Indoleacetyl glutamine

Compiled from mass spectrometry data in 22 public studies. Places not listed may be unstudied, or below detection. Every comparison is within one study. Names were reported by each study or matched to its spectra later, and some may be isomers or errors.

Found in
• blood plasma (Homo sapiens) | 10 studies
• urine (Homo sapiens) | 6 studies
• blood serum (Homo sapiens) | 5 studies
• meconium (Homo sapiens) | 1 study

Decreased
• EDTA blood plasma of adults | acute GvHD onset vs no GvHD, both after allogeneic stem cell transplant | 1.9x (n=12)
• EDTA blood plasma of adults | transplant recipients at acute GvHD onset vs healthy sibling donors | 1.7x (n=12)